## 9,10,13-Trihydroxy-11,15-octadecadienoic acid

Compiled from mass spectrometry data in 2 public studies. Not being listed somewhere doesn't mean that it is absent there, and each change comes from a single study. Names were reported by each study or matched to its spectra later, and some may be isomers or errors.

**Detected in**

callus (Rhododendron bailiense)  1 study
seed (Sorghum bicolor)  1 study

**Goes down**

light (14 h light/10 h dark, 40 days) vs continuous darkness — seedling-derived callus of Rhododendron bailiense — 1.9x (n=6)